## Leaf metabolite changes in wheat (Triticum aestivum cv. Alixan) 13 days after Zymoseptoria tritici inoculation

Mock-sprayed wheat plants were inoculated with Zymoseptoria tritici or mock-inoculated, and third leaves were compared 13 days later. This is just before the fungus shifts from symptomless biotrophic growth to its necrotrophic, lesion-forming phase. A targeted LC-MS panel covered amino acids, flavonoids, hormones and hydroxycinnamic acid amides.

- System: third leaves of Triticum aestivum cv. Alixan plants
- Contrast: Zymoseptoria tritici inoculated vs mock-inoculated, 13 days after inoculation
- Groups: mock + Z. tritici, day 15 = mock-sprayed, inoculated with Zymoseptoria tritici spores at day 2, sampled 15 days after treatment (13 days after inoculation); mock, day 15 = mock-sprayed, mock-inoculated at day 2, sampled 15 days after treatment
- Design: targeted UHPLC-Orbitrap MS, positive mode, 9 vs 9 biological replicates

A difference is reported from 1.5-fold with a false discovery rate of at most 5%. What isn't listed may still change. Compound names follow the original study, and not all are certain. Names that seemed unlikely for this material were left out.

Of 33 compounds tested, 11 were higher and 2 lower in “mock + Z. tritici, day 15” than in “mock, day 15”.

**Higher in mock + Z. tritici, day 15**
Methylpipecolic acid: 430x, q=7e-14; p-Coumaroylputrescine: 6x, q=0.005; Caffeoylagmatine: 5.4x, q=0.001; Histidine: 4.8x, q=0.001; Glutamine: 4.6x, q=0.005; N-Caffeoylputrescine: 4.5x, q=0.007; Feruloylputrescine: 2.2x, q=0.03; 4-Hydroxycinnamoylagmatine: 2x, q=0.03; Tryptophan: 2x, q=0.05; Salicylic acid: 1.8x, q=0.007; Arginine: 1.8x, q=0.03.

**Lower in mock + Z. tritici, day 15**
Abscisic acid glucose ester: 2.1x, q=0.001; Valine: 1.7x, q=0.03.

Methylpipecolic acid shows by far the largest rise. Pipecolic acid derivatives are linked to systemic acquired resistance. Putrescine and agmatine conjugates of hydroxycinnamic acids, several amino acids and salicylic acid also increase, while abscisic acid glucose ester and valine fall. Inoculated leaves by this stage contain fungal biomass as well as plant tissue.